Cer 14:0;O2/22:0

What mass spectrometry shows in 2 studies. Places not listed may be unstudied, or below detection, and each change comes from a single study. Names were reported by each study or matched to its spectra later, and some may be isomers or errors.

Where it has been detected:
* whole adult fly (Drosophila melanogaster); 1 study
* larva (Thitarodes xiaojinensis); 1 study
* larva (Thitarodes xiaojinensis with Ophiocordyceps sinensis); 1 study